# Metabolites in medium of glioblastoma stem-like cell spheroids co-cultured with fetal rat brain organoids (HILIC LC-MS, negative mode)

Patient-derived glioblastoma stem-like cell spheroids were co-cultured for 72 hours with brain organoids prepared from fetal rat brains, a model meant to mimic tumour cells invading brain tissue. The shared culture medium was then collected for untargeted metabolite profiling. Metabolites in this medium can come from either the human tumour cells, the rat tissue or the medium itself.

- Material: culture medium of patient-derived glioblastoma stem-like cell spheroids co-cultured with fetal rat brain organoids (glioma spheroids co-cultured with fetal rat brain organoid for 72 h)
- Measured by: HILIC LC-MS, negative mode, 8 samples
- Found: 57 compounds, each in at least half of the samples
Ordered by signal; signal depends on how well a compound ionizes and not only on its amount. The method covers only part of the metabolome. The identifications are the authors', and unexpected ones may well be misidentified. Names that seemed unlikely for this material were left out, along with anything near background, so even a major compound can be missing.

1. Ketoleucine
2. Isoleucine
3. Lactic acid
4. Phenylalanine
5. Glutamine
6. 3-Methyl-2-oxobutanoic acid
7. Tyrosine
8. Pyroglutamic acid
9. Pantothenic acid
10. Tryptophan
11. Linoleic acid
12. Stearic acid
13. Threonine
14. Methionine
15. Citric acid
16. Uridine
17. 4-Pyridoxic acid
18. myo-Inositol
19. Ala-Gln
20. Folic acid
21. Glycine
22. Serine
23. Xanthine
24. Palmitoleic acid
25. Proline
26. FA 20:3
27. N-Acetylaspartic acid
28. Pyridoxal
29. Myristic acid
30. 3-Hydroxy-3-methylglutaric acid
31. Docosahexaenoic acid
32. Lauric acid
33. 2-Hydroxy-3-methylbutyric acid
34. Malic acid
35. Hydroxyphenyllactic acid
36. Succinic acid
37. 2-Hydroxyglutaric acid
38. FA 22:4
39. cis-Aconitic acid
40. Glutaric acid
41. N-Acetylaspartylglutamic acid
42. Methionine sulfoxide
43. LPE 18:1
44. PI 38:4
45. PS 18:0_22:6
46. Adenine
47. Glutathione disulfide
48. UDP-N-acetylglucosamine
49. PS 16:0_18:1
50. LPE 16:0
51. PS 18:0_20:4
52. PI 36:2
53. LPA 18:1
54. PI 36:1
55. PI 34:2
56. PI 38:5
57. PI 36:4

Isoleucine, the branched-chain keto acids, lactic acid and aromatic amino acids lead the list, much as in the medium of either partner cultured alone. Pantothenic acid ranks far lower here than in the medium of either partner cultured alone. Because the medium is shared, no metabolite can be assigned to the tumour cells or the rat tissue from this list alone.